**Short-chain fatty acids in feces of untreated female C57BL/6J mice**

Fecal pellets were taken from young adult female C57BL/6J mice before any treatment. The pellets were extracted and their short-chain fatty acids were measured by targeted LC-MS after 3-nitrophenylhydrazine derivatization. These acids are made mainly by gut bacteria fermenting dietary fibre, so they serve as a readout of microbial metabolic activity.

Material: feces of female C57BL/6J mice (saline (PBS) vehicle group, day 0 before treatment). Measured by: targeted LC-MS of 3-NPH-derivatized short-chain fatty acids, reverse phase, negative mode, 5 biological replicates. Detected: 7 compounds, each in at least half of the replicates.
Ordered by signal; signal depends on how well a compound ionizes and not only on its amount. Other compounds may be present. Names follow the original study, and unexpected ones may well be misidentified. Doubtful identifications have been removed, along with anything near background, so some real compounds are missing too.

{"rank": 1, "molecule": "Acetic acid"}
{"rank": 2, "molecule": "Butyric acid"}
{"rank": 3, "molecule": "Propionic acid"}
{"rank": 4, "molecule": "Valeric acid"}
{"rank": 5, "molecule": "Isovaleric acid"}
{"rank": 6, "molecule": "Isobutyric acid"}
{"rank": 7, "molecule": "2-Methylbutyric acid"}

Acetate, butyrate and propionate lead the list, with the branched-chain acids (isobutyrate, isovalerate, 2-methylbutyrate) and valerate far behind. The branched-chain acids come mostly from bacterial fermentation of amino acids, not fibre.